Metabolites annotated in human feces by HILIC LC-MS in positive ion mode, from myasthenia gravis patients and healthy controls

Stool from adults with myasthenia gravis, an autoimmune disease of the neuromuscular junction, and from healthy adults was snap-frozen and extracted with cold methanol, acetonitrile and water. The extracts were separated by hydrophilic interaction chromatography and analysed by high-resolution mass spectrometry in positive ion mode. Compounds were annotated by accurate mass and fragmentation spectra. Patients and controls are pooled here, so the page lists compounds found in human feces without comparing the groups.

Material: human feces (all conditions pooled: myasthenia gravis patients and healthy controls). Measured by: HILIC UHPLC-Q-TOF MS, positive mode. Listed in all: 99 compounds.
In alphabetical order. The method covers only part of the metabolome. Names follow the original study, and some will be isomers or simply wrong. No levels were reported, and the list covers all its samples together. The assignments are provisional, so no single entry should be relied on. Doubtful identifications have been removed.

- 1-Methylhistamine
- 2-Aminobutyric acid
- 3-Methylhistidine
- 4-Guanidinobutanoic acid
- 5'-Methylthioadenosine
- 5-Aminopentanoic acid
- 5-Hydroxylysine
- 7-Methylguanine
- Adenine
- Adenosine
- Ala-Leu
- Ala-Pro
- Ala-Thr
- Arg-Asp
- Arg-Pro
- Arginine
- Asp-Val
- Betaine
- CAR 12:0
- CAR 14:0
- CAR 14:1
- CAR 16:0
- CAR 16:1
- CAR 18:0
- CAR 18:1
- CAR 18:2
- CAR 2:0
- CAR 3:0;DC
- CAR 4:0;OH
- Carnitine
- Choline
- Citrulline
- Creatine
- Cytosine
- Deoxycytidine
- GABA
- Glutamine
- Gly-Pro
- Glycine
- Guanine
- Histidine
- Hypoxanthine
- Leu-Ala
- Leu-Gly
- Leu-Met
- Leu-Thr
- Leu-Trp
- Leucine
- LPC 14:0
- LPC 16:1
- LPC 18:0
- LPC 18:1
- LPC 18:2
- LPE 18:0
- LPE 18:1
- Lys-Gly
- Lys-Ile
- Lys-Leu
- Lys-Pro
- Lys-Tyr
- Lysine
- Met-Pro
- N-Acetylarginine
- N-Acetylglucosamine
- N-Acetylputrescine
- N1,N8-Diacetylspermidine
- N5-Acetylornithine
- N6,N6,N6-Trimethyllysine
- N6-Acetyllysine
- Ornithine
- PC 16:0_18:1
- PC 16:0_18:2
- PC 18:0_20:4
- Phe-Gly
- Phe-Leu
- Phe-Pro
- Phe-Val
- Phenylacetylglutamine
- Phenylalanine
- Pro-Ala
- Pro-Leu
- Pro-Phe
- Protoporphyrin IX
- Pyridoxamine
- Pyropheophorbide a
- Riboflavin
- SM 34:1;O2
- SPB 18:0;O3
- Stachydrine
- Taurocholic acid
- Thr-Leu
- Threonine
- Trigonelline
- Tyramine
- Tyrosine
- Urobilin
- Val-Gly
- Val-Pro
- Xanthine

The list mixes host, microbial and dietary products. Urobilin comes from bacterial breakdown of bilirubin in the gut, while stachydrine, trigonelline and the chlorophyll derivative pyropheophorbide a come from plant foods. Many dipeptides, acylcarnitines and lysophospholipids are also present. These are untargeted annotations without amounts, so they show what was detected but not how much.